## Coenzyme Q9

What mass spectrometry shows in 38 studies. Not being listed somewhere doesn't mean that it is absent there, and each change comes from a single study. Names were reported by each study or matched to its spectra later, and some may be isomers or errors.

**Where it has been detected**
  liver (Mus musculus)	6 studies
  heart (Mus musculus)	3 studies
  root (Arabidopsis thaliana)	1 study
  shoot (Arabidopsis thaliana)	1 study
  seedling (Arabidopsis thaliana)	1 study
  wing (Bombyx mori)	1 study
  BmN cells (Bombyx mori)	1 study
  786-O xenograft tumor (Homo sapiens with Mus musculus)	1 study
  feces (Mus musculus)	1 study
  blood serum (Mus musculus)	1 study
  bone marrow-derived osteoclasts (Mus musculus)	1 study
  skin wound (Mus musculus)	1 study
  blood plasma (Mus musculus)	1 study
  spleen B cells (Mus musculus)	1 study
  skin (Mus musculus)	1 study
  colon (Mus musculus)	1 study
  C2C12 cells (Mus musculus)	1 study
  colon contents (Mus musculus)	1 study
  colon contents (Mus musculus with Toxoplasma gondii)	1 study
  brain (Mus musculus)	1 study
  CD8-positive T cells (Mus musculus)	1 study
  kidney (Mus musculus)	1 study
  testis (Mus musculus)	1 study
  cerebral cortex (Mus musculus)	1 study
  retina (Mus musculus)	1 study
  skeletal muscle satellite cells (Ovis aries)	1 study
  left ventricle (Papio anubis)	1 study
  left ventricle (Rattus norvegicus)	1 study
  backfat (Sus scrofa)	1 study
  liver (Sus scrofa)	1 study
  larva (Tenebrio molitor)	1 study
  cultured cells (Yarrowia lipolytica)	1 study
  sinking marine particles (microbial community)	1 study

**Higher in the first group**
  hepatocyte PGC-1α4 overexpression vs Alb-Cre control, females on MASLD diet — liver of female mice fed a high-fat, high-fructose, cholesterol-rich diet — 2.3× (n=10)
  hepatocyte PGC-1α4 overexpression vs Alb-Cre control, males on MASLD diet — liver of male mice fed a high-fat, high-fructose, cholesterol-rich diet — 2.5× (n=11)
  insulin adipogenic induction vs uninduced — cultured skeletal muscle satellite cells isolated from longissimus dorsi of 1-day-old Hu sheep — 1.7× (n=6)

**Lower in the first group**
  Hpdl knockout vs wild type — brain hemisphere of postnatal day 1 C57BL/6J mice — 7.9× (n=5)
  acute Toxoplasma gondii ME49 infection (day 10) vs PBS-gavaged uninfected — colonic contents of female C57BL/6J mice — 4.1× (n=6)
  methionine-choline deficient diet vs control diet — liver of mice — 2.1× (n=6)
  300 m vs 150 m depth — sinking particles (marine snow) collected by net trap in the North Pacific Subtropical Gyre — 6.8× (n=13)